== Metabolites in cell-free trypanosome culture medium after 56 hours of incubation ==

This is a parasite-free control for a time course of Trypanosoma congolense culture supernatants. The experimental SCM-3 medium consists of a salt and HEPES-buffered base with glucose, pyruvate, selected amino acids and 10% goat serum. It was incubated under culture conditions (34 °C, 5% CO2) for 56 hours without any parasites, which shows how the medium itself looks after that time.

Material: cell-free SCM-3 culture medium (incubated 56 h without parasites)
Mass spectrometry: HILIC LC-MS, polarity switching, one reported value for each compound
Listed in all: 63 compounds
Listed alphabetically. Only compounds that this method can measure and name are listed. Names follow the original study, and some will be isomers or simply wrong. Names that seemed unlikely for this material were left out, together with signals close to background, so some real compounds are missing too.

2-Hydroxyglutaric acid
2-Oxoglutaric acid
3-Hydroxybutyric acid
ADMA
Allantoin
Arachidic acid
Arachidonic acid
Arginine
Asparagine
Aspartic acid
Betaine
CAR 2:0
Carnitine
Choline
Citric acid
Citrulline
Creatine
Creatinine
Cystine
Cytidine
Docosahexaenoic acid
Glucose
Glutamic acid
Glutamine
Glyceric acid
Glycerophosphocholine
Glycine
Guanidoacetic acid
HEPES
Histidine
Hypoxanthine
Inosine
Leucine
Linoleic acid
LPC 16:0
LPC 18:0
LPC 18:1
Lysine
Malic acid
Methionine
Methionine sulfoxide
Myristic acid
N6,N6,N6-Trimethyllysine
Ornithine
Palmitic acid
Palmitoleic acid
Pantothenic acid
PC 34:2
PC 36:1
PC 36:2
Phenylalanine
Phosphocholine
Proline
Pyruvic acid
SM 18:1;O2/16:0
Stearic acid
Sulfate
Taurine
Thiamine
Threonine
Tryptophan
Tyrosine
Xanthine

The list reflects the medium's ingredients: glucose, pyruvate, the HEPES buffer and added amino acids. It also contains serum constituents such as choline-containing compounds (lysophosphatidylcholines, phosphatidylcholines, sphingomyelin, phosphocholine, glycerophosphocholine), free fatty acids, creatine and carnitine. Because no cells were present, any compounds found here cannot have come from parasite metabolism; fatty acid annotations are putative.